Title: Metabolites of a heat-treated, unfermented Gastrodia elata tuber homogenate (negative-mode LC-MS)

Gastrodia elata is a leafless orchid that lives off a fungal partner, and its tuber (tianma) is used in traditional Chinese medicine. The tuber's characteristic constituents are 4-hydroxybenzyl derivatives such as gastrodin and the parishins, which are citric acid esters of gastrodin. Fresh tubers were homogenized in water, heated to 70 °C for 30 min and kept sealed at 37 °C for 6 days with sterile water added in place of a bacterial inoculum. The homogenate was then heated again at 60 °C and extracted with methanol/acetonitrile.

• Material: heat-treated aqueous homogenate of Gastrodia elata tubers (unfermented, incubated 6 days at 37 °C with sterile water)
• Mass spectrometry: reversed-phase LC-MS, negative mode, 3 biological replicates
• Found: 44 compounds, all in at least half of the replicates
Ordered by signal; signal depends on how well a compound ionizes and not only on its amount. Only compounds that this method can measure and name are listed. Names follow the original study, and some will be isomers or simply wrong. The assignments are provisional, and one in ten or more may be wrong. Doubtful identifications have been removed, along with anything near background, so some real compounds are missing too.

Parishin E; Gluconic acid; Malic acid; Glucose 6-phosphate; UDP-N-acetylglucosamine; cis-Aconitic acid; Glutamine; GABA; Glycerol 3-phosphate; UMP; LPE 16:0; Uridine; GMP; Ribose; Azelaic acid; Quinic acid; Tyrosine; 2-Oxoglutaric acid; Malonic acid.
Inosine; Fumaric acid; LPG 18:2; N6-(4-Hydroxybenzyl)adenosine; 4-Hydroxybenzoic acid; Asp-Gly; N-Acetylglutamic acid; Phosphoethanolamine; Thymidine; LPE 18:0; Parishin; 4-(Hydroxymethyl)-2-[(4-hydroxyphenyl)methyl]phenol; 1-(4-Hydroxybenzyl)-4-methoxy-9,10-dihydrophenanthrene-2,7-diol; Asn-Asp; Glu-Ala; IMP; Bis(4-hydroxybenzyl)sulfide; Leu-Phe; 4-Hydroxybenzyl alcohol.
1,6-bis(p-hydroxybenzyl)-4-methoxy-9,10-dihydrophenanthrene; LPC 18:3; gamma-Glu-Tyr; Xanthine; Gastrol; Glu-Leu.

Parishin E, a gastrodin–citric acid ester typical of Gastrodia, dominates, followed by gluconic acid, malic acid and glucose 6-phosphate. Other Gastrodia-type 4-hydroxybenzyl compounds appear further down, including parishin, bis(4-hydroxybenzyl)sulfide, 4-hydroxybenzyl alcohol and gastrol. The material was heated and then held warm for days, so it is a processed homogenate rather than fresh tissue.